# Small molecules in hemolymph of control Drosophila melanogaster larvae at day 6

Hemolymph, the circulating fluid of insects, was collected from Drosophila melanogaster larvae. The head was punctured and the fluid spun out, then spun again to remove the blood cells (hemocytes). These larvae carry control FRT82B clones without a tumor. They serve as the tumor-free comparison for a model in which clones carrying activated Ras (RasV12) and lacking the polarity gene scribble grow into malignant tumors and cause host organ wasting.

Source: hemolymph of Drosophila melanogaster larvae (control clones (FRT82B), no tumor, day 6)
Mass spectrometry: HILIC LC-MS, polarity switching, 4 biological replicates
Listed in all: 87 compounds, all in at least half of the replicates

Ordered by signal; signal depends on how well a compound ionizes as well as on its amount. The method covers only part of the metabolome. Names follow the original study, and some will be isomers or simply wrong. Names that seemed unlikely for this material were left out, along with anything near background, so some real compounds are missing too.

Proline
Glutamine
Trehalose
Malic acid
Tyrosine
Citric acid
Betaine
Leucine
Lysine
Isoleucine
Glycerol 3-phosphate
Phenylalanine
Carnitine
Asparagine
Pyroglutamic acid
Alanine
Arginine
Taurine
Methionine
Tryptophan
Glutamic acid
2-Oxoglutaric acid
Valine
Succinic acid
Threonine
Myristic acid
Uric acid
Serine
CAR 2:0
N-Methyllysine
Pyruvic acid
Glucose
Glucose 6-phosphate
beta-Alanine
2-Hydroxyglutaric acid
Choline
Aspartic acid
Fructose 6-phosphate
Argininosuccinic acid
Guanosine
Hypoxanthine
Glycerol
Glycine
Riboflavin
cis-Aconitic acid
Sedoheptulose 7-phosphate
GABA
Ornithine
N-Acetylaspartic acid
Phosphoethanolamine
NAD+
Pantothenic acid
Thiamine
Cytidine
Phosphoenolpyruvic acid
Guanine
N-Acetyllysine
UDP-N-acetylglucosamine
Xanthine
UDP-glucose
N-Acetylglutamine
Allantoin
Ribose
IMP
Adenine
Cystine
Glyceraldehyde 3-phosphate
CAR 16:0
FA 18:3
Cystathionine
S-Cysteinosuccinic acid
Pyridoxal
CAR 14:0
Dihydroxyacetone phosphate
2-Oxoadipic acid
Mevalonic acid
S-Adenosylmethionine
2-Aminoadipic acid
Hydroxyproline
Glutathione disulfide
CAR 3:0
Uridine
NADP+
CDP
GMP
Ascorbic acid
NADPH

Proline and glutamine top the list, followed by trehalose, the disaccharide that serves as the main circulating sugar in insects and ranks well above free glucose here. Tricarboxylic acid cycle intermediates such as malate and citrate, along with essential amino acids, are also prominent.